Leucobacter sp. HA-1 growth versus uninoculated control in medium with Gordonia sp. HAEJ-1 lysate: supernatant metabolites

Leucobacter sp. HA-1 breaks down sulfonamide antibiotics within a sludge-derived consortium but depends on factors from partner strains such as Gordonia sp. HAEJ-1 to grow. Here 1/10 LB medium containing a filtered HAEJ-1 cell lysate was either inoculated with HA-1 or left uninoculated for 5 days at 30 °C. Cell-free supernatants were then compared by untargeted LC-MS in negative mode.

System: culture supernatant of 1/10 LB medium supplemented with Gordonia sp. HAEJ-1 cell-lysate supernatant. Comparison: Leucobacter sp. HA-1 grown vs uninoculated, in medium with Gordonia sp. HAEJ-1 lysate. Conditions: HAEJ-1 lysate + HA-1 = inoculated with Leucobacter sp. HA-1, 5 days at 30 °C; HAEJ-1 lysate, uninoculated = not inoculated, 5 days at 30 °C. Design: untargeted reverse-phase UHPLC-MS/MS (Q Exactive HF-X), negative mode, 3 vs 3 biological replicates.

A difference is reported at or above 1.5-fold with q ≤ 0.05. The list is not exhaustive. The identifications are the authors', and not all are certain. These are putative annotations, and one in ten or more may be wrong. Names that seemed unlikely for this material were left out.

Of 94 compounds compared, 10 were higher and 8 lower in “HAEJ-1 lysate + HA-1” than in “HAEJ-1 lysate, uninoculated”.

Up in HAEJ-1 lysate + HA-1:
molecule	fold	replicates_agreeing
3-Methyl-2-oxobutanoic acid	22×	3/3
gamma-Glu-Leu	5.8×	3/3
Isocitric acid	3.7×	3/3
Deoxyinosine	3.5×	3/3
Citric acid	3.4×	3/3
2-Isopropylmalic acid	1.9×	3/3
N-Acetylglutamic acid	1.8×	3/3
Pantothenic acid	1.8×	3/3
Indolelactic acid	1.7×	3/3
cAMP	1.5×	3/3

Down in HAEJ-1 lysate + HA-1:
molecule	fold	replicates_agreeing
4-Hydroxyphenylacetic acid	8.5×	3/3
Asn-Ile	8.5×	3/3
Tryptophan	3.8×	3/3
Phenyllactic acid	2.4×	3/3
Glu-Val	1.7×	3/3
Thr-Ile	1.7×	3/3
Tyr-Asn	1.6×	3/3
Hypoxanthine	1.6×	3/3

3-Methyl-2-oxobutanoate and 2-isopropylmalate, intermediates of valine and leucine synthesis, rise together with citrate and isocitrate. Several aromatic compounds fall, including tryptophan, phenyllactate and 4-hydroxyphenylacetate, suggesting that HA-1 uses them, although indolelactate rises. Supernatant levels reflect both uptake and release by the cells.